**SM 42:2;O2**

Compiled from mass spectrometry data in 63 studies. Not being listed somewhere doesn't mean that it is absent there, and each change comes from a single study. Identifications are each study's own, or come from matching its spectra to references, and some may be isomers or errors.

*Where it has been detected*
* blood plasma (Homo sapiens): 7 studies
* blood serum (Homo sapiens): 5 studies
* liver (Mus musculus): 3 studies
* heart (Mus musculus): 3 studies
* Huh7 cells (Homo sapiens): 2 studies
* blood serum (Mus musculus): 2 studies
* colon contents (Mus musculus): 2 studies
* blood serum (Rattus norvegicus): 2 studies
* lung (Canis lupus familiaris): 1 study
* lung (Canis lupus familiaris with Toxocara canis): 1 study
* kidney marrow (Danio rerio): 1 study
* skeletal muscle (Homo sapiens): 1 study
* heart left ventricle (Homo sapiens): 1 study
* neuroblastoma PDX-derived organoid cells (Homo sapiens): 1 study
* A549 cells (Homo sapiens): 1 study
* tear fluid (Homo sapiens): 1 study
* skin fibroblasts (Homo sapiens): 1 study
* urine (Homo sapiens): 1 study
* seminal plasma (Homo sapiens): 1 study
* N/TERT-1 cells (Homo sapiens): 1 study
* breast milk (Homo sapiens): 1 study
* SH-SY5Y cells (Homo sapiens): 1 study
* lung (Homo sapiens): 1 study
* HepG2 cells (Homo sapiens): 1 study
* regulatory T cells (Homo sapiens): 1 study
* OVCAR-8 cells (Homo sapiens): 1 study
* 786-O cells (Homo sapiens): 1 study
* corpus callosum (Homo sapiens): 1 study
* breast cancer cell lines (Homo sapiens): 1 study
* monocyte-derived macrophages (Homo sapiens with Mycobacterium tuberculosis): 1 study
* embryonic fibroblasts (Mus musculus): 1 study
* striatum (Mus musculus): 1 study
* cancer-associated adipocytes (Mus musculus): 1 study
* gastrocnemius muscle (Mus musculus): 1 study
* tear fluid (Mus musculus): 1 study
* C2C12 cells (Mus musculus): 1 study
* colon contents (Mus musculus with Toxoplasma gondii): 1 study
* brain (Mus musculus): 1 study
* inner ear (Mus musculus): 1 study
* brown adipose tissue (Mus musculus): 1 study
* trigeminal nerve (Mus musculus): 1 study
* colon contents (Mus musculus with Trichinella spiralis): 1 study
* alveolar macrophages (Mus musculus): 1 study
* longissimus dorsi muscle (Ovis aries): 1 study
* skeletal muscle satellite cells (Ovis aries): 1 study
* blood plasma (Rattus norvegicus): 1 study
* feces (Rattus norvegicus): 1 study
* blood plasma (Sus scrofa): 1 study

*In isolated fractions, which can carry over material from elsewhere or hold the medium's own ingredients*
* blood plasma, very-low-density lipoproteins (Homo sapiens): 1 study
* BV-2 cells, culture medium (Mus musculus): 1 study

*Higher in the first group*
* colon contents of male C57BL/6 mice | Trichinella spiralis infection (8 dpi) vs uninfected | 4.2-fold (n=6)